**Metabolites in leaves of the spring barley inbred line Ancap2 (Hordeum vulgare)**

Leaf pieces from the youngest fully developed leaf of greenhouse-grown spring barley plants of the inbred line Ancap2 were harvested after a period of vernalisation and flash frozen. Each sample pooled tissue from two plants. Polar and semi-polar metabolites were extracted, chemically derivatized by methoximation and silylation, and measured by gas chromatography–mass spectrometry against a spectral library. The line belongs to a set of inbreds chosen to span the genetic diversity of spring barley.

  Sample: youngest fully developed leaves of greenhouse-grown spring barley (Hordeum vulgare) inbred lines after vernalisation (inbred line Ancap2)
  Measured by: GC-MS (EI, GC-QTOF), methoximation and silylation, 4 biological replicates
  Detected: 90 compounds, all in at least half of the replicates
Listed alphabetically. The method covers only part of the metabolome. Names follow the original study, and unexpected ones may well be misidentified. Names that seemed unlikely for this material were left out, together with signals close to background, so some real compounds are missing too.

1,3-Diaminopropane; 2-Oxoglutaric acid; 2-Phosphoglyceric acid: found in 3 of 4; 3-Cyanoalanine: found in 3 of 4; 3-Hydroxybenzoic acid; 3-Phosphoglyceric acid; Adenine; Alanine; Allantoin; alpha-Tocopherol; Arachidic acid: found in 3 of 4; Ascorbic acid; Aspartic acid; Behenic acid; Benzoic acid; Benzyl alcohol; beta-Alanine; beta-Sitosterol; Boric acid; Campesterol; Capric acid; Caprylic acid; Citric acid.
Cycloartenol; Cysteine; Dehydroascorbic acid; Dehydroascorbic acid dimer; Docosanol; Erythronic acid; Ethanolamine; FA 18:3; Ferulic acid: found in 2 of 4; Fructose; Fructose 6-phosphate; Fumaric acid; GABA; Galactinol: found in 2 of 4; Galactonic acid; Glucose; Glucose 6-phosphate; Glutamic acid; Glutamine; Glyceric acid; Glycerol; Glycerol 3-phosphate; Glycerophosphoglycerol.
Glycine; Glycolic acid; Gulonic acid; Hexacosanoic acid; Homoserine; Isoleucine; Leucine; Lysine; Malic acid; Mannitol; myo-Inositol; myo-Inositol 1-phosphate; Myristic acid; N-Acetylserine; Nonanoic acid; O-Acetylserine; Octadecanol; Oxalic acid; Palmitic acid; Phenylalanine; Phosphate; Phosphoenolpyruvic acid; Phytol.
Pyruvic acid; Quinic acid; Raffinose; Ribonic acid; Serine; Shikimic acid; Sinapic acid; Stearic acid; Stigmastanol; Stigmasterol; Suberic acid; Succinic acid; Sucrose; Threonic acid; Threonic acid 1,4-lactone; Threonine; Trehalose; Tyrosine; Valine; Xylitol; Xylose.

The list covers the core of leaf primary metabolism: amino acids, organic acids of the TCA cycle, phosphorylated glycolytic and Calvin-cycle intermediates, soluble sugars including sucrose, raffinose and galactinol, and ascorbate with its oxidation products. Phytosterols (beta-sitosterol, campesterol, stigmasterol, cycloartenol), alpha-tocopherol and very-long-chain fatty acids and alcohols such as behenic acid, hexacosanoic acid and docosanol point to membrane and cuticular wax components. Some compounds, such as dehydroascorbic acid, can partly form from their parent compounds during extraction and derivatization.